## Coproporphyrin III

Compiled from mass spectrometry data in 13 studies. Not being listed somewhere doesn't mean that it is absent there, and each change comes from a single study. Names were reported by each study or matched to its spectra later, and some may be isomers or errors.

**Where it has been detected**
- feces (Homo sapiens)  4 studies
- feces (Mus musculus)  4 studies
- mycelium (Kitasatospora aureofaciens)  1 study
- cultured cells (Pasteurella multocida)  1 study
- cultured cells (Pseudomonas protegens)  1 study
- cecal contents (Rattus norvegicus)  1 study
- cultured cells (Staphylococcus aureus)  1 study